6''-O-Malonyldaidzin

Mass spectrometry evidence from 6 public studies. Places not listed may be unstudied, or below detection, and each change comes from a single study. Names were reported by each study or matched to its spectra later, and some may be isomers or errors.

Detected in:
jejunal contents (Gallus gallus) | 1 study
leaf (Glycine max) | 1 study
feces (Mus musculus) | 1 study
jejunal contents (Sus scrofa) | 1 study
soil (microbial community with Glycine max) | 1 study

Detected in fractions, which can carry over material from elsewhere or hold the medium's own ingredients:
root, root exudates (Glycine max) | 1 study

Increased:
ethylene via ethephon (72 h) vs water control, in leaves of 1-month-old soybean (Glycine max cv. Daewon) plants: 10-fold (n=4)